# Caecal bile acids in male C57BL/6J mice across a high-fat diet time course and with GW4064, antibiotic or bile acid supplementation

Male C57BL/6J mice were fed normal chow or a high-fat diet and their caecal contents were sampled at a day-0 baseline and at times from 12 hours to 56 days. A second cohort was fed for 56 days on chow, a high-fat diet, a high-fat diet with the synthetic FXR agonist GW4064 (used to suppress hepatic bile acid synthesis), a high-fat diet with antibiotics, or chow with added bile acids. Bile acids were measured by targeted UPLC-MS/MS. In mice the liver makes cholic, chenodeoxycholic and the mouse-specific muricholic acids and conjugates them mainly to taurine; gut bacteria then deconjugate them and convert them into secondary bile acids such as lithocholic and deoxycholic acid derivatives.

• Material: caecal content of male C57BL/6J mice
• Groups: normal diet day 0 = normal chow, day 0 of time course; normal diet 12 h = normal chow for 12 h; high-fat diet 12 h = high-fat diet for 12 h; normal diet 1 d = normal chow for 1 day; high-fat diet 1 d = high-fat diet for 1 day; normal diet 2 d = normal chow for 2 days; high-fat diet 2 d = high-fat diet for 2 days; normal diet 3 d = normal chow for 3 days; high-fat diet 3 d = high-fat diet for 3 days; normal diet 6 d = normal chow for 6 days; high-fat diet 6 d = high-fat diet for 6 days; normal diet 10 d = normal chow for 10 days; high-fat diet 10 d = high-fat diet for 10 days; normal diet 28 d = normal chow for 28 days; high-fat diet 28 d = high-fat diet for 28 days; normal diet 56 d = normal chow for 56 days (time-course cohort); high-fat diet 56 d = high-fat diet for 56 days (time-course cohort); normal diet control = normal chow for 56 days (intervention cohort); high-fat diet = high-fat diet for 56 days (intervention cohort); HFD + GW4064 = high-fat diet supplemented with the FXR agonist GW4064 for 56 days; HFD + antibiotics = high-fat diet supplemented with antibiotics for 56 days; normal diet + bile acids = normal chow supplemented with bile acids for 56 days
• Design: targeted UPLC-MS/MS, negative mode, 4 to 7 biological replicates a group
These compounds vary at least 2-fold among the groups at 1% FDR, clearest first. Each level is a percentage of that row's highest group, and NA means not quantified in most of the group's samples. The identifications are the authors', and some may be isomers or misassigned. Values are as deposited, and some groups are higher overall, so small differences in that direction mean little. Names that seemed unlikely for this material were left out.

name,normal diet day 0,normal diet 12 h,high-fat diet 12 h,normal diet 1 d,high-fat diet 1 d,normal diet 2 d,high-fat diet 2 d,normal diet 3 d,high-fat diet 3 d,normal diet 6 d,high-fat diet 6 d,normal diet 10 d,high-fat diet 10 d,normal diet 28 d,high-fat diet 28 d,normal diet 56 d,high-fat diet 56 d,normal diet control,high-fat diet,HFD + GW4064,HFD + antibiotics,normal diet + bile acids
Hyocholic acid,6,2,2,2,3,4,3,3,8,2,7,2,2,1,<1,<1,3,3,4,2,100,6
Chenodeoxycholic acid,7,3,10,4,19,7,7,4,14,5,14,13,16,35,28,13,100,15,77,27,32,21
alpha-Muricholic acid,6,1,1,4,10,6,4,2,14,3,15,12,26,83,46,29,100,13,22,19,31,20
Ursodeoxycholic acid,8,4,7,3,8,6,10,3,15,7,28,29,79,10,6,4,9,42,100,54,20,53
Cholic acid,<1,<1,3,<1,6,<1,2,<1,1,<1,3,1,2,7,2,4,3,1,10,2,100,10
Murocholic acid,5,4,4,4,12,6,6,3,14,9,11,8,20,20,9,11,16,22,35,16,100,12
7-Ketodeoxycholic acid,13,9,4,14,13,32,4,16,13,8,14,15,23,39,33,26,34,19,34,31,100,31
Tauro-omega-muricholic acid,4,11,14,6,14,9,4,8,14,3,19,29,39,33,28,24,100,15,40,46,39,15
Taurocholic acid,13,12,100,11,52,10,46,11,54,12,25,24,42,51,37,19,85,28,81,59,45,59
Isolithocholic acid,16,14,19,15,15,17,18,25,22,16,47,56,49,33,36,30,94,64,74,100,4,71

Taurocholic acid is higher on the high-fat diet than on chow at every matched time point through the first ten days, and peaks at 12 hours. In the antibiotic-treated group, isolithocholic acid, a bacterial secondary bile acid, is at its lowest, while unconjugated cholic and hyocholic acids peak. Each time point uses different animals, which also age during the course, and the chow groups drift upward over time too, so each high-fat group is best compared with its matched chow group.